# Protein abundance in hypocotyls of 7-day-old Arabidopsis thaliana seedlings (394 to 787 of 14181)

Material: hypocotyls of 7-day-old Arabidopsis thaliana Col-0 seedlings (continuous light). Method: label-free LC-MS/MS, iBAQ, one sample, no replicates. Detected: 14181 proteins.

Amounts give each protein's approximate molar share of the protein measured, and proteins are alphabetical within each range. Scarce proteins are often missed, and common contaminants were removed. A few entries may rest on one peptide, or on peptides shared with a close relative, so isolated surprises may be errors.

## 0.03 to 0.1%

| gene name | name |
| --- | --- |
| ACBP6 | Acyl-CoA-binding domain-containing protein 6 |
| ACCT2 | Acetyl-CoA acetyltransferase 2 |
| ACLB-2 | ATP-citrate synthase beta chain protein 2 |
| ACO1 | Aconitate hydratase 1 |
| ACR11 | ACT domain-containing protein ACR11 |
| ACR12 | ACT domain-containing protein ACR12 |
| ACX4 | Acyl-coenzyme A oxidase 4, peroxisomal |
| ADF2 | Actin-depolymerizing factor 2 |
| ADF3 | Actin-depolymerizing factor 3 |
| ADK2 | Adenosine kinase 2 |
| AKR2A | Ankyrin repeat domain-containing protein 2A |
| AKR2B | Ankyrin repeat domain-containing protein 2B |
| ALAAT1 | Alanine aminotransferase 1, mitochondrial |
| ALDH10A8 | Aminoaldehyde dehydrogenase ALDH10A8, chloroplastic |
| ALDH11A3 | NADP-dependent glyceraldehyde-3-phosphate dehydrogenase |
| ALDH12A1 | Delta-1-pyrroline-5-carboxylate dehydrogenase 12A1, mitochondrial |
| ALDH3F1 | Aldehyde dehydrogenase family 3 member F1 |
| AMC4 | Metacaspase-4 |
| AOR | NADPH-dependent alkenal/one oxidoreductase, chloroplastic |
| APA1 | Aspartic proteinase A1 |
| APG | GDSL esterase/lipase APG |
| APS4 | ATP sulfurylase 4, chloroplastic |
| ASP2 | Aspartate aminotransferase, cytoplasmic isozyme 1 |
| ASP3 | Aspartate aminotransferase 3, chloroplastic |
| ASP5 | Aspartate aminotransferase, chloroplastic |
| AT1G03220 |  |
| At1g03680 | Thioredoxin M1, chloroplastic |
| At1g04170 | protein-synthesizing GTPase |
| At1g09640 | Probable elongation factor 1-gamma 1 |
| At1g09740 | (thale cress) hypothetical protein |
| At1g13930 | Nodulin-related protein 2 |
| At1g15320 | Seed dormancy control protein |
| AT1G17100 |  |
| At1g23190 | Probable phosphoglucomutase, cytoplasmic 1 |
| At1g29660 | GDSL esterase/lipase At1g29660 |
| At1g53070 | Lectin-like protein At1g53070 |
| At1g54690 | Probable histone H2AXb |
| At1g54780 | UPF0603 protein At1g54780, chloroplastic |
| At1g56190 | Phosphoglycerate kinase 2, chloroplastic |
| At1g58270 | Expressed protein |
| At1g60710 | Probable aldo-keto reductase 4 |
| At1g64710 | Alcohol dehydrogenase-like 4 |
| At1g66430 | Probable fructokinase-6, chloroplastic |
| At1g71500 | Uncharacterized protein At1g71500 |
| At1g76160 | Pectinesterase, putative |
| At1g78820 | EP1-like glycoprotein 1 |
| At2g21160 | Translocon-associated protein subunit alpha |
| At2g21250 | NAD(P)-linked oxidoreductase superfamily protein |
| At2g21530 | At2g21530 |
| At2g21620 | (thale cress) hypothetical protein |
| At2g29340 | Tropinone reductase homolog At2g29340 |
| At2g30620 | Histone H1.2 |
| At2g45180 | At2g45180 |
| At2g47710 | Adenine nucleotide alpha hydrolases-like superfamily protein |
| At3g13930 | Dihydrolipoyllysine-residue acetyltransferase component 2 of pyruvate dehydrogenase complex, mitochondrial |
| At3g20370 | TRAF-like family protein |
| At3g23600 | Dienelactone hydrolase domain-containing protein |
| AT3G53990 |  |
| At3g55410 | 2-oxoglutarate dehydrogenase, E1 subunit-like protein |
| AT3G61820 |  |
| At3g62120 | Proline--tRNA ligase, cytoplasmic |
| At3g63540 | Thylakoid lumenal 19 kDa protein, chloroplastic |
| At4g10480 | Nascent polypeptide-associated complex subunit alpha-like protein 4 |
| AT4G16450 |  |
| At4g30010 | AT4g30010/F6G3_40 |
| At4g31480 | Coatomer subunit beta-1 |
| At4g32260 | ATPase b'-subunit |
| At4g34450 | Coatomer subunit gamma |
| At5g02160 | (thale cress) hypothetical protein |
| At5g02240 | Uncharacterized protein At5g02240 |
| At5g06290 | 2-Cys peroxiredoxin BAS1-like, chloroplastic |
| At5g08300 | Succinate--CoA ligase [ADP-forming] subunit alpha-1, mitochondrial |
| At5g08530 | NADH dehydrogenase [ubiquinone] flavoprotein 1, mitochondrial |
| At5g10160 | 3-hydroxyacyl-[acyl-carrier-protein] dehydratase |
| At5g11420 | BIIDXI-like protein At5g11420 |
| AT5G13420 |  |
| At5g13450 | ATP synthase subunit O, mitochondrial |
| At5g13850 | Nascent polypeptide-associated complex subunit alpha-like protein 3 |
| AT5G14030 |  |
| At5g14910 | AT5g14910/F2G14_30 |
| At5g19440 | NAD-dependent epimerase/dehydratase domain-containing protein |
| At5g24165 | (thale cress) hypothetical protein |
| AT5G26260 |  |
| At5g28840 | GDP-mannose 3,5-epimerase |
| AT5G44020 |  |
| At5g47030 | ATP synthase subunit delta', mitochondrial |
| At5g48900 | Probable pectate lyase 20 |
| At5g52840 | Probable NADH dehydrogenase [ubiquinone] 1 alpha subcomplex subunit 5, mitochondrial |
| At5g55070 | Dihydrolipoyllysine-residue succinyltransferase component of 2-oxoglutarate dehydrogenase complex 1, mitochondrial |
| At5g58330 | Malate dehydrogenase [NADP], chloroplastic |
| AT5G62350 |  |
| At5g63180 | Probable pectate lyase 22 |
| At5g66530 | glucose-6-phosphate 1-epimerase |
| ATJ3 | Chaperone protein dnaJ 3 |
| ATPC | ATP synthase subunit gamma, mitochondrial |
| ATPD | ATP synthase subunit delta, chloroplastic |
| ATX1 | Copper transport protein ATX1 |
| AVP1 | Pyrophosphate-energized vacuolar membrane proton pump 1 |
| AXS2 | UDP-D-apiose/UDP-D-xylose synthase 2 |
| BCAT3 | Branched-chain-amino-acid aminotransferase 3, chloroplastic |
| BDX | Protein BIIDXI |
| BFRUCT3 | Acid beta-fructofuranosidase 3, vacuolar |
| BGLU44 | Beta-glucosidase 44 |
| BOU | Mitochondrial carnitine/acylcarnitine carrier-like protein |
| BTF3 | Basic transcription factor 3 |
| BTR1 | Protein BTR1 |
| BXL1 | Beta-D-xylosidase 1 |
| BXL7 | Probable beta-D-xylosidase 7 |
| CAD4 | Cinnamyl alcohol dehydrogenase 4 |
| CARA | Carbamoyl phosphate synthase small chain, chloroplastic |
| CBBY | CBBY-like protein |
| CBR1 | NADH--cytochrome b5 reductase 1 |
| CBR2 | NADH-cytochrome b5 reductase-like protein |
| CCaP2 | Cytosolic calcium-binding protein 2 |
| CCOAOMT1 | Caffeoyl-CoA O-methyltransferase 1 |
| CHC2 | Clathrin heavy chain 2 |
| CHLI2 | Magnesium-chelatase subunit ChlI-2, chloroplastic |
| CHLP | Geranylgeranyl diphosphate reductase, chloroplastic |
| CNX1 | Calnexin homolog 1 |
| COX6B-1 | Cytochrome c oxidase subunit 6b-1 |
| CP12-1 | Calvin cycle protein CP12-1, chloroplastic |
| CP29B | RNA-binding protein CP29B, chloroplastic |
| CP33 | RNA-binding protein CP33, chloroplastic |
| CPN10 | 10 kDa chaperonin, mitochondrial |
| CPX1 | Coproporphyrinogen-III oxidase 1, chloroplastic |
| CRT1 | Calreticulin-1 |
| CRT2 | Calreticulin-2 |
| CSD2 | Superoxide dismutase [Cu-Zn] 2, chloroplastic |
| CSY4 | Citrate synthase 4, mitochondrial |
| CYFBP | Fructose-1,6-bisphosphatase, cytosolic |
| CYP20-1 | Peptidyl-prolyl cis-trans isomerase CYP20-1 |
| CYP83A1 | Cytochrome P450 83A1 |
| CYT1 | Mannose-1-phosphate guanylyltransferase 1 |
| CYTB5-E | Cytochrome b5 isoform E |
| DAP | LL-diaminopimelate aminotransferase, chloroplastic |
| DJ1F | DJ-1 protein homolog F |
| DOX1 | Alpha-dioxygenase 1 |
| EBP1 | ERBB-3 BINDING PROTEIN 1 |
| EMB2360 | Glutathione reductase, chloroplastic |
| ENODL2 | Early nodulin-like protein 2 |
| EXPA1 | Expansin-A1 |
| EXPA11 | Expansin-A11 |
| EXPA4 | Expansin-A4 |
| FBA1 | Fructose-bisphosphate aldolase 1, chloroplastic |
| FBA3 | Fructose-bisphosphate aldolase 3, chloroplastic |
| FIB1 | rRNA 2'-O-methyltransferase fibrillarin 1 |
| FKBP16-3 | Peptidyl-prolyl cis-trans isomerase FKBP16-3, chloroplastic |
| FLA2 | Fasciclin-like arabinogalactan protein 2 |
| FOLD2 | Bifunctional protein FolD 2 |
| GAMMACAL1 | Gamma carbonic anhydrase-like 1, mitochondrial |
| GDI1 | Guanosine nucleotide diphosphate dissociation inhibitor 1 |
| GDI2 | Guanosine nucleotide diphosphate dissociation inhibitor 2 |
| GLDP2 | Glycine dehydrogenase (decarboxylating) 2, mitochondrial |
| GLN1-3 | Glutamine synthetase cytosolic isozyme 1-3 |
| GLO2 | Glycolate oxidase 2 |
| GLP1 | Germin-like protein subfamily 3 member 1 |
| GLP4 | Germin-like protein subfamily 2 member 1 |
| GLT1 | Glutamate synthase 1 [NADH], chloroplastic |
| GLY3 | Persulfide dioxygenase ETHE1 homolog, mitochondrial |
| GLYR1 | Glyoxylate/succinic semialdehyde reductase 1 |
| GPX6 | Probable phospholipid hydroperoxide glutathione peroxidase 6, mitochondrial |
| GRF10 | 14-3-3-like protein GF14 epsilon |
| GRF4 | 14-3-3-like protein GF14 phi |
| GRP3S | Glycine-rich protein 3 short isoform |
| GSTF2 | Glutathione S-transferase F2 |
| GSTF8 | Glutathione S-transferase F8, chloroplastic |
| GSTU13 | Glutathione S-transferase U13 |
| HEMC | Porphobilinogen deaminase, chloroplastic |
| HINT1 | Adenylylsulfatase HINT1 |
| HS1 | Stress-response A/B barrel domain-containing protein HS1 |
| HSP70-14 | Heat shock 70 kDa protein 14 |
| HSP70-3 | Heat shock 70 kDa protein 3 |
| HSP90-5 | Heat shock protein 90-5, chloroplastic |
| HSP90-7 | Endoplasmin homolog |
| IAR4 | Pyruvate dehydrogenase E1 component subunit alpha-2, mitochondrial |
| IDH5 | Isocitrate dehydrogenase [NAD] catalytic subunit 5, mitochondrial |
| IGMT5 | Indole glucosinolate O-methyltransferase 5 |
| KTI5 | Kunitz trypsin inhibitor 5 |
| LACS4 | Long chain acyl-CoA synthetase 4 |
| LFNR2 | Ferredoxin--NADP reductase, leaf isozyme 2, chloroplastic |
| LHCA1 | Chlorophyll a-b binding protein 6, chloroplastic |
| LHCA4 | Chlorophyll a-b binding protein 4, chloroplastic |
| LPD2 | Dihydrolipoyl dehydrogenase 2, chloroplastic |
| LRX4 | Leucine-rich repeat extensin-like protein 4 |
| LTA2 | Dihydrolipoyllysine-residue acetyltransferase component 4 of pyruvate dehydrogenase complex, chloroplastic |
| LTL1 | GDSL esterase/lipase LTL1 |
| LYSA2 | Diaminopimelate decarboxylase 2, chloroplastic |
| MDAR5 | Monodehydroascorbate reductase, chloroplastic/mitochondrial |
| MES10 | Methylesterase 10 |
| MET1 | Protein MET1, chloroplastic |
| MLP34 | MLP-like protein 34 |
| MOD1 | Enoyl-[acyl-carrier-protein] reductase [NADH], chloroplastic |
| MP3 | Probable steroid-binding protein 3 |
| MPPbeta | Probable mitochondrial-processing peptidase subunit beta, mitochondrial |
| MRSA2 | Peptide methionine sulfoxide reductase A2 |
| MSRB5 | Peptide methionine sulfoxide reductase B5 |
| MTHFR2 | Methylenetetrahydrofolate reductase (NADH) 2 |
| NAS4 | Probable nicotianamine synthase 4 |
| NDPK3 | Nucleoside diphosphate kinase III, chloroplastic/mitochondrial |
| NMT3 | Phosphoethanolamine N-methyltransferase 3 |
| NRS/ER | Bifunctional dTDP-4-dehydrorhamnose 3,5-epimerase/dTDP-4-dehydrorhamnose reductase |
| NSP2 | Thiohydroximate-O-sulfate sulfur/sulfate-lyase (nitrile-forming) NSP2 |
| NTF2A | Nuclear transport factor 2A |
| NTF2B | Nuclear transport factor 2B |
| OASC | Cysteine synthase, mitochondrial |
| OEP161 | Outer envelope pore protein 16-1, chloroplastic |
| OSCA3.1 | Hyperosmolality-gated Ca2+ permeable channel 3.1 |
| OST48 | Dolichyl-diphosphooligosaccharide--protein glycosyltransferase 48 kDa subunit |
| PAE1 | Proteasome subunit alpha type-5-A |
| PAF1 | Proteasome subunit alpha type-1-A |
| PAG1 | Proteasome subunit alpha type-3 |
| PAP2 | Probable plastid-lipid-associated protein 2, chloroplastic |
| PAP26 | Bifunctional purple acid phosphatase 26 |
| PAP6 | Plastid-lipid-associated protein 6, chloroplastic |
| PBA1 | Proteasome subunit beta type-6 |
| PBD2 | Proteasome subunit beta type-2-B |
| PBF1 | Proteasome subunit beta type-1 |
| PBG1 | Proteasome subunit beta type-4 |
| PDF2.2 | Defensin-like protein 2 |
| PDH-E1 ALPHA | Pyruvate dehydrogenase E1 component subunit alpha-3, chloroplastic |
| PDIL1-4 | Protein disulfide isomerase-like 1-4 |
| PDIL2-1 | Protein disulfide-isomerase like 2-1 |
| PDX11 | Pyridoxal 5'-phosphate synthase subunit PDX1.1 |
| PER2 |  |
| PER21 | Peroxidase 21 |
| PER22 | Peroxidase 22 |
| PER30 | Peroxidase 30 |
| PER34 | Peroxidase 34 |
| PER42 | Peroxidase 42 |
| PER57 | Peroxidase 57 |
| PER69 | Peroxidase 69 |
| petD | Cytochrome b6-f complex subunit 4 |
| PETs | Polyprotein of EF-Ts, chloroplastic |
| PGDH1 | D-3-phosphoglycerate dehydrogenase 1, chloroplastic |
| PIP1-3 | Aquaporin PIP1-3 |
| PIP2-2 | Aquaporin PIP2-2 |
| PIP2-7 | Aquaporin PIP2-7 |
| PMDH1 | Malate dehydrogenase 1, peroxisomal |
| PMDH2 | Malate dehydrogenase 2, peroxisomal |
| PME18 | Pectinesterase/pectinesterase inhibitor 18 |
| PMM | Phosphomannomutase |
| PSAE1 | Photosystem I reaction center subunit IV A, chloroplastic |
| PSAN | Photosystem I reaction center subunit N, chloroplastic |
| PSBO2 | Oxygen-evolving enhancer protein 1-2, chloroplastic |
| PSBT | Photosystem II 5 kDa protein, chloroplastic |
| PSRP2 | Small ribosomal subunit protein cS22 |
| PTAC16 | Protein PLASTID TRANSCRIPTIONALLY ACTIVE 16, chloroplastic |
| PUMP1 | Mitochondrial uncoupling protein 1 |
| RABH1B | Ras-related protein RABH1b |
| RBP45B | Polyadenylate-binding protein RBP45B |
| RD21B | Probable cysteine protease RD21B |
| RFNR1 | Ferredoxin--NADP reductase, root isozyme 1, chloroplastic |
| RGP2 | UDP-arabinopyranose mutase 2 |
| RIDA | Reactive Intermediate Deaminase A, chloroplastic |
| RPL1 | Large ribosomal subunit protein uL1c |
| RPL10AA | Large ribosomal subunit protein uL1z |
| RPL12C | Large ribosomal subunit protein bL12cx |
| RPL13AA | Large ribosomal subunit protein uL13z |
| RPL15 | Large ribosomal subunit protein uL15c |
| RPL19C | Large ribosomal subunit protein eL19y |
| RPL28C | Large ribosomal subunit protein eL28y |
| RPL31 | Large ribosomal subunit protein bL31c |
| RPL3A | Large ribosomal subunit protein uL3c |
| RPL4 | Large ribosomal subunit protein uL4c |
| RPL5 | Large ribosomal subunit protein uL5c |
| RPL6 | Large ribosomal subunit protein uL6c |
| RPL9 | Large ribosomal subunit protein bL9c |
| RPN11 | 26S proteasome non-ATPase regulatory subunit 14 homolog |
| RPS1 | Small ribosomal subunit protein bS1c |
| RPS10B | Small ribosomal subunit protein eS10y |
| RPS10C | Small ribosomal subunit protein eS10x |
| rps11 | Small ribosomal subunit protein uS11c |
| RPS14A | Small ribosomal subunit protein uS11z |
| RPS15A | Small ribosomal subunit protein uS19u |
| RPS16A | Small ribosomal subunit protein uS9z |
| RPS17 | Small ribosomal subunit protein uS17c |
| RPS25E | Small ribosomal subunit protein eS25w |
| RPS27D | Small ribosomal subunit protein eS27w |
| RPS2B | Small ribosomal subunit protein uS5y/uS5u/uS5v |
| rps3 | Small ribosomal subunit protein uS3c |
| rps4 | Small ribosomal subunit protein uS4c |
| RPS7A | Small ribosomal subunit protein eS7z |
| RPT1A | 26S proteasome regulatory subunit 7 homolog A |
| RPT6A | 26S proteasome regulatory subunit 8 homolog A |
| RTNLB1 | Reticulon-like protein B1 |
| SAM1 | S-adenosylmethionine synthase 1 |
| SAM2 | S-adenosylmethionine synthase 2 |
| SDH1-1 | Succinate dehydrogenase [ubiquinone] flavoprotein subunit 1, mitochondrial |
| SDH2-1 | Succinate dehydrogenase [ubiquinone] iron-sulfur subunit 1, mitochondrial |
| SDH6 | Succinate dehydrogenase subunit 6, mitochondrial |
| SFGH | S-formylglutathione hydrolase |
| SMD1B | Small nuclear ribonucleoprotein SmD1b |
| SOT16 | Cytosolic sulfotransferase 16 |
| SOT18 | Cytosolic sulfotransferase 18 |
| SPDSYN1 | Spermidine synthase 1 |
| SPH3 | S-protein homolog 3 |
| STR4 | Rhodanese-like domain-containing protein 4, chloroplastic |
| SUR1 | S-alkyl-thiohydroximate lyase SUR1 |
| SYT1 | Synaptotagmin-1 |
| TIF3F1 | Eukaryotic translation initiation factor 3 subunit F |
| TIF3I1 | Eukaryotic translation initiation factor 3 subunit I |
| TPT | Triose phosphate/phosphate translocator TPT, chloroplastic |
| TS1 | Threonine synthase 1, chloroplastic |
| UGD2 | UDP-glucose 6-dehydrogenase 2 |
| UGT74C1 | UDP-glycosyltransferase 74C1 |
| VHA-a3 | V-type proton ATPase subunit a3 |
| VHA-G1 | V-type proton ATPase subunit G1 |
| VTE3 | 2-methyl-6-phytyl-1,4-hydroquinone methyltransferase, chloroplastic |
| XTH24 | Xyloglucan endotransglucosylase/hydrolase protein 24 |
| XTH31 | Xyloglucan endotransglucosylase/hydrolase protein 31 |
| YchF1 | Obg-like ATPase 1 |

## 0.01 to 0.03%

| gene name | description |
| --- | --- |
| ABCG36 | ABC transporter G family member 36 |
| AIG2B | Protein AIG2 B |
| ALS | Acetolactate synthase, chloroplastic |
| APF2 | Aspartyl protease family protein 2 |
| At1g08110 | Lactoylglutathione lyase |
| At1g10590 | At1g10590/F20B24_1 |
| At1g20050 | Probable 3-beta-hydroxysteroid-Delta(8),Delta(7)-isomerase |
| At1g21440 | At1g21440 |
| At1g24360 | 3-oxoacyl-[acyl-carrier-protein] reductase, chloroplastic |
| At2g10940 | At2g10940/F15K19.1 |
| At2g19940 | Probable N-acetyl-gamma-glutamyl-phosphate reductase, chloroplastic |
| At2g28790 | Pathogenesis-related thaumatin superfamily protein |
| At2g36580 | Pyruvate kinase |
| At2g37660 | Uncharacterized protein At2g37660, chloroplastic |
| At3g02730 | Thioredoxin F1, chloroplastic |
| At3g17940 | Aldose 1-epimerase |
| At3g52300 | ATP synthase subunit d, mitochondrial |
| At4g02580 | NADH dehydrogenase [ubiquinone] flavoprotein 2, mitochondrial |
| At4g19880 | Uncharacterized protein At4g19880 |
| At4g22690 | Putative cytochrome P450 protein |
| At4g25900 | glucose-6-phosphate 1-epimerase |
| At4g28440 | Uncharacterized protein At4g28440 |
| At5g01750 | Protein LURP-one-related 15 |
| AT5G08060 |  |
| At5g19140 | (thale cress) hypothetical protein |
| At5g21105 | L-ascorbate oxidase |
| At5g44720 | (thale cress) hypothetical protein |
| AT5G56350 |  |
| CCT7 | T-complex protein 1 subunit eta |
| CCT8 | T-complex protein 1 subunit theta |
| CDSP32 | Thioredoxin-like protein CDSP32, chloroplastic |
| CSD1 | Superoxide dismutase [Cu-Zn] 1 |
| CXE12 | Probable carboxylesterase 12 |
| CYP38 | Peptidyl-prolyl cis-trans isomerase CYP38, chloroplastic |
| CYTB5-D | Cytochrome B5 isoform D |
| DIM | Delta(24)-sterol reductase |
| DPE2 | 4-alpha-glucanotransferase DPE2 |
| DXR | 1-deoxy-D-xylulose 5-phosphate reductoisomerase, chloroplastic |
| EMB1144 | Chorismate synthase, chloroplastic |
| EXPB3 | Expansin-B3 |
| FD3 | Ferredoxin-3, chloroplastic |
| FKBP15-1 | Peptidyl-prolyl cis-trans isomerase FKBP15-1 |
| GAD1 | Glutamate decarboxylase 1 |
| GDH1 | Glutamate dehydrogenase 1 |
| GSH2 | Glutathione synthetase, chloroplastic |
| HEMB1 | Delta-aminolevulinic acid dehydratase 1, chloroplastic |
| HEME2 | Uroporphyrinogen decarboxylase 2, chloroplastic |
| HPR2 | Glyoxylate/hydroxypyruvate reductase A HPR2 |
| HXK1 | Hexokinase-1 |
| MES2 | Methylesterase 2 |
| MFP2 | Peroxisomal fatty acid beta-oxidation multifunctional protein MFP2 |
| NIT3 | Nitrilase 3 |
| PAB2 | Polyadenylate-binding protein 2 |
| PDCB1 | PLASMODESMATA CALLOSE-BINDING PROTEIN 1 |
| PER23 | Peroxidase 23 |
| PER72 | Peroxidase 72 |
| PKP1 | Plastidial pyruvate kinase 1, chloroplastic |
| PKP2 | Plastidial pyruvate kinase 2 |
| PNSL5 | Photosynthetic NDH subunit of lumenal location 5, chloroplastic |
| PP2A4 | Serine/threonine-protein phosphatase PP2A-4 catalytic subunit |
| PRS4 | Ribose-phosphate pyrophosphokinase 4 |
| RABG3F | Ras-related protein RABG3f |
| RACK1C | Small ribosomal subunit protein RACK1x |
| RBG2 | Glycine-rich RNA-binding protein 2, mitochondrial |
| RBP45C | Polyadenylate-binding protein RBP45C |
| RPL13AB | Large ribosomal subunit protein uL13y |
| RPL22B | Large ribosomal subunit protein eL22z |
| RPL27C | Large ribosomal subunit protein eL27x |
| RPL36A | Large ribosomal subunit protein eL36z |
| RPL37C | Large ribosomal subunit protein eL37x |
| RPN2A | 26S proteasome non-ATPase regulatory subunit 1 homolog A |
| RPS16-1 | Small ribosomal subunit protein bS16cy |
| RPS3AA | Small ribosomal subunit protein eS1z |
| sks4 |  |
| SOT17 | Cytosolic sulfotransferase 17 |
| SPR1 | Protein SPIRAL1 |
| STR1 | Thiosulfate/3-mercaptopyruvate sulfurtransferase 1, mitochondrial |
| TIC110 | Protein TIC110, chloroplastic |
| UGT74D1 | UDP-glycosyltransferase 74D1 |
| UXS3 | UDP-glucuronic acid decarboxylase 3 |
| VDAC4 | Mitochondrial outer membrane protein porin 4 |
| VHA-C | V-type proton ATPase subunit C |
| VHA-H | V-type proton ATPase subunit H |